# Fecal metabolites of mice on a purified control diet compared with chow

Mice were fed either standard grain-based chow or a purified control diet made of refined ingredients, and feces were collected 8 hours after an oral dose of the PI3K inhibitor alpelisib. Chow contains soy and other plant material rich in phytochemicals, whereas the purified diet largely lacks them.

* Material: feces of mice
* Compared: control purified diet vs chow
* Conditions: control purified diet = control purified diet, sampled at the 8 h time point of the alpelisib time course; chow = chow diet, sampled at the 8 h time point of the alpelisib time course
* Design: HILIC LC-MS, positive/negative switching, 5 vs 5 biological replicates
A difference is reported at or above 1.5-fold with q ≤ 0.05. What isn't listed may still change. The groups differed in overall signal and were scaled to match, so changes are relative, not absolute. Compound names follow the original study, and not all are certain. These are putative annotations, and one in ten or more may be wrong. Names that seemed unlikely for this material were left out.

Of 179 compounds tested, 13 were higher and 21 lower in “control purified diet” than in “chow”.

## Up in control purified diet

| metabolite | fold | consistent replicates | q |
| --- | --- | --- | --- |
| Xanthine | 8.2-fold | 5/5 | 0.01 |
| LPE 20:4 | 7-fold | 5/5 | 0.01 |
| Phytosphingosine | 6.5-fold | 5/5 | 0.04 |
| Sphingosine | 5.5-fold | 5/5 | 0.009 |
| Xanthosine | 4.3-fold | 5/5 | 0.002 |
| FA 20:4 | 3.6-fold | 5/5 | 0.01 |
| LPI 18:0 | 3.3-fold | 5/5 | 0.02 |
| FA 20:3 | 3-fold | 5/5 | 0.02 |
| Pentadecanoic acid | 2.8-fold | 5/5 | 0.04 |
| Cresol sulfate | 2.6-fold | 5/5 | 0.03 |
| Aspartic acid | 2.5-fold | 5/5 | 0.01 |
| FA 22:6 | 1.8-fold | 5/5 | 0.03 |
| Glucose | 1.6-fold | 5/5 | 0.005 |

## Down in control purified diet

| molecule | fold | consistent replicates | q |
| --- | --- | --- | --- |
| Equol | 450-fold | 5/5 | 0.0001 |
| Hydrocinnamic acid | 57-fold | 5/5 | 0.0005 |
| Equol sulfate | 48-fold | 5/5 | 0.0001 |
| UDP-N-acetylglucosamine | 21-fold | 5/5 | 0.008 |
| Stachydrine | 18-fold | 5/5 | 0.0008 |
| Citric acid or Isocitric acid | 17-fold | 5/5 | 0.002 |
| Leu-Arg | 14-fold | 5/5 | 0.002 |
| Guanine | 13-fold | 5/5 | 0.002 |
| PE 36:3 | 10-fold | 5/5 | 0.03 |
| Histidine | 8-fold | 5/5 | 0.002 |
| CAR 4:0 | 7.7-fold | 5/5 | 0.007 |
| CAR 2:0 | 7.2-fold | 5/5 | 0.002 |
| NAD+ | 6.8-fold | 5/5 | 0.04 |
| 5-Aminopentanoic acid | 6.5-fold | 5/5 | 0.04 |
| Arg-Ala | 6.4-fold | 5/5 | 0.004 |
| FA 18:3 | 6.1-fold | 5/5 | 0.01 |
| Pipecolic acid (tentative) | 5.9-fold | 5/5 | 0.005 |
| UDP-glucose | 4.9-fold | 5/5 | 0.02 |
| UDP-glucuronic acid | 3.9-fold | 5/5 | 0.01 |
| Kynurenic acid | 3.8-fold | 5/5 | 0.02 |
| Phenylalanine | 3.4-fold | 5/5 | 0.02 |

Equol and equol sulfate, which gut bacteria produce from soy isoflavones, fall by well over an order of magnitude on the purified diet, as do hydrocinnamic acid and the plant betaine stachydrine. Xanthine, sphingoid bases and arachidonic acid and its lysophospholipid are higher on the purified diet.